Metabolites in ileal contents of control male C57BL/6 mice

Luminal contents were scraped from a 3-cm segment of ileum of untreated adult male C57BL/6 mice. They were extracted with cold aqueous methanol and analysed by untargeted reverse-phase LC-MS in positive ion mode. The ileum is the last part of the small intestine, where bile acids are reabsorbed and the bacterial load begins to rise.

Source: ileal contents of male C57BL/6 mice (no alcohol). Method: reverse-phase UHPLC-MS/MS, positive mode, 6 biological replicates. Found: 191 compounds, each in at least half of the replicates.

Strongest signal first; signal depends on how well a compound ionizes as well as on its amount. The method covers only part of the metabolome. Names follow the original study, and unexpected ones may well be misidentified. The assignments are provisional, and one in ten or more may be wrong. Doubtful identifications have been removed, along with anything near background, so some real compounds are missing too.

- Phenylalanine
- Tyrosine
- Creatine
- Methionine
- Hypoxanthine
- Valine
- Proline
- Glutamic acid
- Pyroglutamic acid
- Arginine
- Nicotinic acid
- LPC 18:0
- LPC 18:2
- Betaine
- CAR 2:0
- gamma-Glu-Leu
- Carnitine
- Glutamine
- LPC 22:6
- Taurocholic acid
- Uracil
- Aspartic acid
- LPC 20:4
- Spermidine
- LPE 18:0
- gamma-Glu-Glu
- Threonine
- Citrulline
- Inosine
- Lysine
- 7-Ketolithocholic acid
- LPC O-16:0
- Thymine
- LPC O-18:1
- Creatinine
- Isoleucine
- CAR 3:0
- LPE 20:4
- Linoleoyl ethanolamide
- Urocanic acid
- Adenine
- Asparagine
- Gly-Leu
- Dihydrothymine
- Ala-Val
- LPC 16:0
- LPC 20:2
- LPE 22:6
- Ornithine
- Phytosphingosine
- Ergothioneine
- Genistein
- LPC 20:1
- Glutathione
- Pro-Gly
- Cytosine
- Gly-Val
- 4-Acetamidobutanoic acid
- 7-Methylguanine
- LPC 15:0
- CAR 18:1
- Trigonelline
- Glu-Gln
- LPC 17:0
- LPE 18:2
- Glu-Thr
- LPC 18:3
- LPC O-18:0
- N6-Acetyllysine
- Cytidine
- Nicotinamide
- Kynurenine
- Gly-Pro
- gamma-Glu-Cys
- Riboflavin
- Gly-Phe
- Gly-Tyr
- N6,N6,N6-Trimethyllysine
- Pro-Hyp
- MG 20:4
- Ala-Ile
- AMP
- 4-Guanidinobutanoic acid
- Ala-Pro
- CAR 18:0
- N1-Methyl-4-pyridone-3-carboxamide
- Maltose
- Dihydrouracil
- Ala-Ala
- LPC 20:5
- Pyridoxal
- 5-Hydroxytryptophan
- Cysteine
- 1-Methylguanine
- Indole
- Thiamine
- Asp-Phe
- LPC 22:4
- CAR 16:1
- Leu-Ala
- LPC 22:5
- N-Acetylornithine
- LPE 18:1
- 1-Methyladenosine
- LPE 16:1
- LPC 18:1
- Val-Pro
- N-Acetylglucosamine
- Glutathione disulfide
- Palmitoylethanolamide
- Choline
- Glycitein
- Thr-Leu
- Methylimidazoleacetic acid
- Guanidoacetic acid
- Sphingosine
- N-Acetylleucine
- Tyr-Ala
- S-Adenosylmethionine
- Ala-Lys
- LPE 16:0
- CMP
- Ala-Gln
- GABA
- Deoxycytidine
- Histamine
- CAR 14:1
- N-Acetylcadaverine
- 1-Methylhistidine
- 5-Hydroxyindoleacetic acid
- GMP
- Hypotaurine
- LPC 20:3
- Carnosine
- N8-Acetylspermidine
- Retinol
- Cys-Gly
- Adenosine
- Indole-3-acetic acid
- CAR 6:0
- Phenylacetylglycine
- N-Acetylphenylalanine
- Glucose 1-phosphate
- MG 18:0
- Deoxyguanosine
- Methylmalonic acid
- Phe-Phe
- 5'-Methylthioadenosine
- Ala-Tyr
- Saccharopine
- dAMP
- S-Adenosylhomocysteine
- LPE 22:5
- Sphinganine
- CAR 16:0
- N-Acetylaspartic acid
- PC 16:0_16:0
- SPB 16:1;O2
- Anserine
- N-Acetyltryptophan
- Glucose 6-phosphate
- UMP
- Genistin
- FMN
- PE 18:1_18:2
- PE 18:2_18:2
- Tyr-Tyr
- MG 18:1
- Cholesterol
- dCMP
- LPE 17:0
- PE O-18:2_22:6
- Biliverdin
- Indolelactic acid
- Deoxyadenosine
- Sedoheptulose 7-phosphate
- Serotonin
- DG 16:0_18:2
- Phenylacetylglutamine
- Kynurenic acid
- MG 16:0
- Gondoic acid
- LPC 20:0
- CAR 10:0
- Acetylglycine
- Cyclo(Pro-Tyr)
- Deoxyuridine
- N1-Acetylspermine
- SM 34:1;O2
- Cystathionine
- PE 18:0_18:1

Amino acids, creatine and hypoxanthine dominate.